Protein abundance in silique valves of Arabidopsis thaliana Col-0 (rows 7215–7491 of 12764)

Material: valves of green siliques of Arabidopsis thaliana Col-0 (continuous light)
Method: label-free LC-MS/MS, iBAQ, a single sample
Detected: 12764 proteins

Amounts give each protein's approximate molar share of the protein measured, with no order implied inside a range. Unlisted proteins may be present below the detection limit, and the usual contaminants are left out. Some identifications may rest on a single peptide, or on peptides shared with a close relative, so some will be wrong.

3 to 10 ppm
A39 – Aspartic proteinase 39 [Q9S9K4]
ABCB19 – ABC transporter B family member 19 [Q9LJX0]
ABCC11 – ABC transporter C family member 11 [Q9C8H1]
ADF6 – Actin-depolymerizing factor 6 [Q9ZSK2]
ADT1 – Arogenate dehydratase/prephenate dehydratase 1, chloroplastic [Q9SA96]
AHL17 – AT-hook motif nuclear-localized protein 17 [Q9LTA2]
AK2 – Aspartokinase 2, chloroplastic [O23653]
ALG12 – Dol-P-Man:Man(7)GlcNAc(2)-PP-Dol alpha-1,6-mannosyltransferase [A8MR93]
ANT1 – Amino acid transporter ANT1 [Q9SF09]
ARI5 – Probable E3 ubiquitin-protein ligase ARI5 [Q8L829]
ARP9 – Actin-related protein 9 [Q9LSW2]
ARPC2A – Actin-related protein 2/3 complex subunit 2A [Q8LGI3]
ASHR2 – Histone-lysine N-methyltransferase ASHR2 [Q9ZUM9]
At1g05060 – (thale cress) hypothetical protein [AT1G05060]
At1g06510 – Uncharacterized protein [AT1G06510]
At1g07210 – Small ribosomal subunit protein bS18c [AT1G07210]
At1g12930 – Exportin-1/Importin-beta-like domain-containing protein [AT1G12930]
At1g14620 – Large ribosomal subunit protein mL46 [AT1G14620]
At1g15230 – Uncharacterized protein [AT1G15230]
AT1G15420
At1g15730 – At1g15730/F7H2_7 [AT1G15730]
At1g18610 – Galactose oxidase/kelch repeat superfamily protein [AT1G18610]
At1g20030 – Pathogenesis-related thaumatin superfamily protein [AT1G20030]
At1g22960 – Pentatricopeptide repeat-containing protein At1g22960, mitochondrial [P0C7Q9]
At1g24267 – BZIP transcription factor, putative (DUF1664) [AT1G24267]
At1g24570 – Transmembrane protein, putative (DUF707) [AT1G24570]
At1g27430 – GYF domain-containing protein [AT1G27430]
At1g30070 – Calcyclin-binding protein [AT1G30070]
At1g31175 – COX assembly mitochondrial protein [AT1G31175]
At1g32460 – F5D14.24 protein [AT1G32460]
AT1G33330
At1g43860 – At1g43860 [AT1G43860]
At1g53635 – Uncharacterized protein [AT1G53635]
At1g55830 – (thale cress) hypothetical protein [AT1G55830]
AT1G56300
At1g56420 – (thale cress) hypothetical protein [AT1G56420]
At1g58025 – DNA-binding bromodomain-containing protein [AT1G58025]
At1g60080 – Ribosomal RNA-processing protein 43 [AT1G60080]
At1g61760 – Late embryogenesis abundant (LEA) hydroxyproline-rich glycoprotein family [AT1G61760]
At1g62060 – UPF0540 protein At1g62060 [O04573]
At1g63830 – PLAC8 family protein [AT1G63830]
AT1G64370
At1g67060 – Peptidase M50B-like protein [AT1G67060]
At1g67690 – Probable thimet oligopeptidase [F4HTQ1]
At1g70280 – NHL domain-containing protein [AT1G70280]
At1g72500 – Inter alpha-trypsin inhibitor, heavy chain-like protein [AT1G72500]
At1g72800 – RNA-binding (RRM/RBD/RNP motifs) family protein [AT1G72800]
At1g73740 – Glycosyltransferase [AT1G73740]
At1g77880 – Putative F-box protein At1g77880 [Q9SH13]
At2g03430 – Putative ankyrin [AT2G03430]
At2g04340 – At2g04340 [AT2G04340]
At2g18910 – Hydroxyproline-rich glycoprotein family protein [AT2G18910]
At2g18990 – Thioredoxin domain-containing protein 9 homolog [O64628]
At2g19880 – ceramide glucosyltransferase [AT2G19880]
At2g20495 – Serine/Threonine-kinase [AT2G20495]
At2g23200 – Probable receptor-like protein kinase At2g23200 [O22187]
At2g29070 – At2g29070 [AT2G29070]
At2g29310 – Tropinone reductase homolog At2g29310 [Q9ZW14]
AT2G30160
At2g30710 – Expressed protein [AT2G30710]
At2g31240 – Putative kinesin light chain [AT2G31240]
At2g42320 – Uncharacterized protein At2g42320 [AT2G42320]
At2g44370 – At2g44370 [AT2G44370]
At3g03940 – Putative casein kinase [AT3G03940]
At3g04040 – (thale cress) hypothetical protein [AT3G04040]
At3g06040 – Ribosomal protein L12/ ATP-dependent Clp protease adaptor protein ClpS family protein [AT3G06040]
At3g06170 – At3g06170 [AT3G06170]
AT3G11810
At3g13510 – (thale cress) hypothetical protein [AT3G13510]
At3g18230 – Uncharacterized protein At3g18230 [AT3G18230]
At3g19553 – Probable polyamine transporter At3g19553 [Q9LH39]
At3g19800 – Large ribosomal RNA subunit accumulation protein YCED homolog 2, chloroplastic [Q9C5M1]
At3g19810 – Large ribosomal RNA subunit accumulation protein YCED homolog 1, chloroplastic [Q9LT27]
At3g24315 – Sec20 C-terminal domain-containing protein [AT3G24315]
At3g26580 – (thale cress) hypothetical protein [AT3G26580]
At3g26990 – At3g26990 [AT3G26990]
At3g27325 – GPI inositol-deacylase [AT3G27325]
At3g28040 – Probably inactive leucine-rich repeat receptor-like protein kinase At3g28040 [Q9LRT1]
At3g28750 – Uncharacterized protein [AT3G28750]
At3g42628 – Phosphoenolpyruvate carboxylase [AT3G42628]
At3g44820 – BTB/POZ domain-containing protein At3g44820 [Q9FYC8]
At3g46450 – SEC14 cytosolic factor family protein / phosphoglyceride transfer family protein [AT3G46450]
At3g49140 – Uncharacterized protein At3g49140 [Q0WMN5]
At3g49330 – Pectinesterase inhibitor domain-containing protein [AT3G49330]
At3g49900 – BTB/POZ domain-containing protein At3g49900 [Q9M2W8]
At3g51090 – Coiled-coil 90B-like protein (DUF1640) [AT3G51090]
At3g52050 – Uncharacterized protein At3g52050 [AT3G52050]
At3g53010 – Carbohydrate esterase, putative (DUF303) [AT3G53010]
At3g55605 – At3g55605 [AT3G55605]
At3g57910 – G-patch domain-containing protein [AT3G57910]
At3g58180 – Deoxyhypusine hydroxylase [Q94JW0]
At3g60590 – Cytochrome P450 family protein [AT3G60590]
At3g62330 – Zinc knuckle (CCHC-type) family protein [AT3G62330]
At4g01090 – AT4G01090 protein [AT4G01090]
At4g01140 – At4g01140 [AT4G01140]
At4g01450 – WAT1-related protein At4g01450 [Q9M129]
At4g01995 – Beta-carotene isomerase D27 [AT4G01995]
AT4G17010
AT4G17420
At4g23740 – Probable inactive receptor kinase At4g23740 [Q9SUQ3]
At4g24090 – Uncharacterized protein AT4g24090 [AT4G24090]
At4g24175 – Uncharacterized protein [AT4G24175]
At4g25710 – F-box/kelch-repeat protein At4g25710 [Q9SZZ9]
At4g27720 – Molybdate-anion transporter [AT4G27720]
At4g29070 – Phospholipase A2 family protein [AT4G29070]
At4g31080 – Lunapark zinc ribbon domain-containing protein [AT4G31080]
At4g32105 – (thale cress) hypothetical protein [AT4G32105]
At4g33080 – non-specific serine/threonine protein kinase [AT4G33080]
At4g33690 – At4g33690 [AT4G33690]
At4g36640 – (thale cress) hypothetical protein [AT4G36640]
At4g38890 – tRNA-dihydrouridine(47) synthase [NAD(P)(+)]-like [Q9T0J6]
At5g01610 – Uncharacterized protein At5g01610 [Q9M015]
At5g01950 – non-specific serine/threonine protein kinase [AT5G01950]
At5g06430 – Uncharacterized protein At5g06430 [AT5G06430]
At5g08270 – C5orf35 [AT5G08270]
AT5G10200
At5g10620 – Putative RNA methyltransferase At5g10620 [Q9LXB4]
At5g18230 – Uncharacterized protein At5g18230 [AT5G18230]
At5g20670 – At5g20670 [AT5G20670]
At5g27490 – Protein YIP [AT5G27490]
At5g35560 – UDENN domain-containing protein [AT5G35560]
At5g45510 – Probable disease resistance protein At5g45510 [Q8VZC7]
At5g56450 – Probable ADP,ATP carrier protein At5g56450 [Q9FM86]
At5g58730 – Inositol 3-kinase [Q93Z01]
At5g59460 – Scarecrow-like transcription factor 11 (SCL11) [AT5G59460]
At5g59610 – Uncharacterized protein At5g59610 [AT5G59610]
At5g63905 – At5g63905 [AT5G63905]
At5g64830 – Programmed cell death protein 2 C-terminal domain-containing protein [AT5G64830]
At5g65290 – LMBR1-like membrane protein [AT5G65290]
At5g66230 – Chalcone-flavonone isomerase family protein [AT5G66230]
ATJ16 – Chaperone protein dnaJ 16 [Q8VXV4]
ATJ6 – Chaperone protein dnaJ 6 [Q9FL54]
BCHB – BEACH domain-containing protein B [F4I9T0]
BEL1 – Homeobox protein BEL1 homolog [Q38897]
BIM2 – Transcription factor BIM2 [Q9CAA4]
BPM4 – BTB/POZ and MATH domain-containing protein 4 [Q9SRV1]
BSK6 – Serine/threonine-protein kinase BSK6 [Q9M324]
CALS7 – Callose synthase 7 [Q9SHJ3]
CBP20 – Nuclear cap-binding protein subunit 2 [Q9XFD1]
CDC48C – Cell division control protein 48 homolog C [Q9SS94]
CHR12 – Probable ATP-dependent DNA helicase CHR12 [F4J9M5]
CIPK3 – CBL-interacting serine/threonine-protein kinase 3 [Q2V452]
COL10 – Zinc finger protein CONSTANS-LIKE 10 [Q9LUA9]
CPK4 – Calcium-dependent protein kinase 4 [Q38869]
CRK11 – Cysteine-rich receptor-like protein kinase 11 [Q9ZP16]
CRK19 – Cysteine-rich receptor-like protein kinase 19 [Q8GWJ7]
CRK8 – CDPK-related kinase 8 [Q9FX86]
CYP63 – Peptidyl-prolyl cis-trans isomerase CYP63 [Q9LY75]
CYP71B2 – Cytochrome P450 71B2 [O65788]
DALL3 – Phospholipase A1-Igamma2, chloroplastic [Q3EBR6]
DAR1 – Protein DA1-related 1 [Q8W4F0]
DDA1 – DET1- and DDB1-associated protein 1 [Q9FFS4]
DUR3 – Urea-proton symporter DUR3 [F4KD71]
EDS1 – Protein EDS1 [Q9SU72]
EIF3B-2 [AT5G25780]
ENY – Zinc finger protein ENHYDROUS [Q9LVQ7]
ESL1 – Sugar transporter ESL1 [Q94KE0]
ESP4 [AT5G01400]
FRO8 – Ferric reduction oxidase 8, mitochondrial [Q8VY13]
GA2 – Ent-kaur-16-ene synthase, chloroplastic [Q9SAK2]
GAE2 – UDP-glucuronate 4-epimerase 2 [Q9LPC1]
GAUT6 – Probable galacturonosyltransferase 6 [Q9M9Y5]
GLCAT14A – Beta-glucuronosyltransferase GlcAT14A [Q9FLD7]
GN – ARF guanine-nucleotide exchange factor GNOM [Q42510]
GR1 – Protein gamma response 1 [Q9ZRT1]
GSTU3 – Glutathione S-transferase U3 [Q9ZW28]
HMG1 – 3-hydroxy-3-methylglutaryl-coenzyme A reductase 1 [P14891]
HSPRO2 – Nematode resistance protein-like HSPRO2 [O04203]
HVA22I – HVA22-like protein i [Q8LE10]
IDD5 – Protein indeterminate-domain 5, chloroplastic [Q9ZUL3]
ING2 – PHD finger protein ING2 [B3H615]
INVH – Probable alkaline/neutral invertase A, chloroplastic [Q84JL5]
ISE2 – DExH-box ATP-dependent RNA helicase DExH15 chloroplastic [B9DFG3]
ITPK2 – Inositol-tetrakisphosphate 1-kinase 2 [O81893]
JMJ24 – E3 ubiquitin-protein ligase JMJ24 [F4HZD1]
KIN14S – Kinesin-like protein KIN-14S [F4K4C5]
KU70 – ATP-dependent DNA helicase 2 subunit KU70 [Q9FQ08]
LAF3 – Protein LONG AFTER FAR-RED 3 [A0A1I9LN01]
LAZ1 – Protein LAZ1 [F4JTN2]
LBD40 – LOB domain-containing protein 40 [Q9ZW96]
LRK10L-2.5 – LEAF RUST 10 DISEASE-RESISTANCE LOCUS RECEPTOR-LIKE PROTEIN KINASE-like 2.5 [F4HQ20]
LYK5 – Protein LYK5 [O22808]
MAP1C – Methionine aminopeptidase 1C, chloroplastic/mitochondrial [Q9FV51]
MCD1 – Protein MULTIPLE CHLOROPLAST DIVISION SITE 1 [Q8GWA7]
MED28 – Mediator of RNA polymerase II transcription subunit 28 [Q9LFA5]
MED8 – Mediator of RNA polymerase II transcription subunit 8 [Q4V3C1]
MICU – Calcium uptake protein, mitochondrial [Q9SZ45]
MPK15 – Mitogen-activated protein kinase 15 [Q9C9U4]
MRS2-2 – Magnesium transporter MRS2-2 [Q9FLG2]
MTN2 – 5'-methylthioadenosine/S-adenosylhomocysteine nucleosidase [Q7XA67]
NAC055 – NAC domain-containing protein 55 [Q9LDY8]
NHL8 [AT1G32340]
NPF2.9 – Protein NRT1/ PTR FAMILY 2.9 [Q9M9V7]
NTMC2T6.1 – C2 domain-containing protein At1g53590 [Q93XX4]
NUDT16 – Nudix hydrolase 16, mitochondrial [Q9LHK1]
NUDT24 – Nudix hydrolase 24, chloroplastic [P0C026]
NUDT9 – Nudix hydrolase 9 [Q8VYR2]
NUP1 – Nuclear pore complex protein NUP1 [Q9CAF4]
OSB4 – Protein OSB4, chloroplastic [Q9FYJ2]
PAP14 – Probable plastid-lipid-associated protein 14, chloroplastic [Q9LV04]
PAP25 – Purple acid phosphatase 25 [O23244]
PAPS1 – Nuclear poly(A) polymerase 1 [Q9LMT2]
PBL36 – Serine/threonine-protein kinase PBL36 [F4J0D2]
PCR8 – Protein PLANT CADMIUM RESISTANCE 8 [Q9M815]
PDF1 – Protodermal factor 1 [Q9S728]
PDPK2 – 3-phosphoinositide-dependent protein kinase 2 [Q4V3C8]
PHT4;4 – Ascorbate transporter, chloroplastic [Q8GX78]
PIRL6 – Plant intracellular Ras-group-related LRR protein 6 [O64566]
PLC1 – Phosphoinositide phospholipase C 1 [Q39032]
PLP3B – Thioredoxin domain-containing protein PLP3B [Q8LCV1]
PME64 – Probable pectinesterase/pectinesterase inhibitor 64 [Q8L7Q7]
POB1 – BTB/POZ domain-containing protein POB1 [Q9FPW6]
PP2C46 – Probable protein phosphatase 2C 46 [Q9SD12]
PPA1 – Soluble inorganic pyrophosphatase 1 [Q93V56]
PPR336 – Small ribosomal subunit protein mS86 (rPPR1) [Q8LE47]
PRA1A2 – PRA1 family protein A2 [Q8GWC3]
PRS1 – Ribose-phosphate pyrophosphokinase 1, chloroplastic [Q42581]
PUP7 – Probable purine permease 7 [Q2V3H2]
PUX9 – Plant UBX domain-containing protein 9 [Q4V3D3]
PYL8 – Abscisic acid receptor PYL8 [Q9FGM1]
QS – Quinolinate synthase, chloroplastic [Q9FGS4]
RAF20 – RAF-like serine/threonine-protein kinase 20 [Q9SAJ2]
RBP47C – Polyadenylate-binding protein RBP47C [Q9SX79]
RCF3 – RNA-binding KH domain-containing protein RCF3 [Q8W4B1]
RDM4 – RNA-directed DNA methylation 4 [Q8GYP3]
RFC1 – Replication factor C subunit 1 [Q9C587]
RFC4 – Replication factor C subunit 4 [Q93ZX1]
RFC5 – Replication factor C subunit 5 [Q9CAQ8]
RH5 – DEAD-box ATP-dependent RNA helicase 5 [Q9C551]
RNR2A – Ribonucleoside-diphosphate reductase small chain A [P50651]
SBE3 – 1,4-alpha-glucan-branching enzyme 3, chloroplastic/amyloplastic [D2WL32]
SCI1 – Style cell-cycle inhibitor 1 [Q8GWY0]
SCL1 – Scarecrow-like protein 1 [Q9SDQ3]
SCL14 – Scarecrow-like protein 14 [Q9XE58]
SCO2 – Protein disulfide-isomerase SCO2 [Q93YN0]
SDP1 – Triacylglycerol lipase SDP1 [Q9LZA6]
SEC5B – Exocyst complex component SEC5B [F4HWE6]
SEP3 – Developmental protein SEPALLATA 3 [O22456]
SLK1 – Probable transcriptional regulator SLK1 [Q0WVM7]
SMP2 – Pre-mRNA-splicing factor SLU7-B [O23174]
SPL1 – Squamosa promoter-binding-like protein 1 [Q9SMX9]
SPL14 – Squamosa promoter-binding-like protein 14 [Q8RY95]
SPL2 – E3 ubiquitin-protein ligase SPL2 [Q9SYH3]
SPP3B – Probable sucrose-phosphatase 3b [Q93XN8]
SRFR1 – Suppressor of RPS4-RLD 1 [F4JS25]
SRK2E – Serine/threonine-protein kinase SRK2E [Q940H6]
SRS8 – Protein SHI RELATED SEQUENCE 8 [F4KH89]
SSP5 [AT5G11860]
STL1 – Probable glycosyltransferase STELLO1 [O22943]
SUVH9 – Histone-lysine N-methyltransferase family member SUVH9 [Q9T0G7]
SWI3A – SWI/SNF complex subunit SWI3A [Q8W475]
SWI3B – SWI/SNF complex subunit SWI3B [Q84JG2]
TBL14 – Protein trichome birefringence-like 14 [Q0WPS0]
TBL18 – Protein trichome birefringence-like 18 [Q8VYS5]
TGA5 – Transcription factor TGA5 [Q39163]
TIC – Protein TIME FOR COFFEE [Q94KE2]
TIM23-1 – Mitochondrial import inner membrane translocase subunit TIM23-1 [Q9LNQ1]
TOM2AH3 – Tetraspanin-19 [Q940P5]
TOPP5 – Serine/threonine-protein phosphatase PP1 isozyme 5 [P48485]
TOUSLED – Serine/threonine-protein kinase TOUSLED [Q39238]
TRB1 – Telomere repeat-binding factor 1 [Q8VWK4]
TYW1 – S-adenosyl-L-methionine-dependent tRNA 4-demethylwyosine synthase [Q8RXN5]
UBP26 – Ubiquitin carboxyl-terminal hydrolase 26 [Q9SCJ9]
UBP9 – Ubiquitin carboxyl-terminal hydrolase 9 [Q93Y01]
UGNT1 – UDP-N-acetylglucosamine transporter UGNT1 [A8MRY9]
UGT72B3 – UDP-glycosyltransferase 72B3 [Q9LNI1]
UGT73C3 – UDP-glycosyltransferase 73C3 [Q9ZQ96]
UGT73C5 – UDP-glycosyltransferase 73C5 [Q9ZQ94]
UPL4 – E3 ubiquitin-protein ligase UPL4 [Q9LYZ7]
UPL6 – E3 ubiquitin-protein ligase UPL6 [Q8RWB8]
VIR – Protein virilizer homolog [F4J8G7]
VPS28-1 – Vacuolar protein sorting-associated protein 28 homolog 1 [O65421]
WRKY18 – WRKY transcription factor 18 [Q9C5T4]
XI-1 – Myosin-5 [Q39160]
XI-G – Myosin-13 [F4IUG9]
ZIP11 – Zinc transporter 11 [Q94EG9]
ZIP4 – Zinc transporter 4, chloroplastic [O04089]